## Icosyl coumarate

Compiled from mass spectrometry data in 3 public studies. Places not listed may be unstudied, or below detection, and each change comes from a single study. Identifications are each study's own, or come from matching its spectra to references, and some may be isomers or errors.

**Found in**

root (Arabidopsis thaliana) [2 studies]
seed (Arabidopsis thaliana) [1 study]
shoot (Arabidopsis thaliana) [1 study]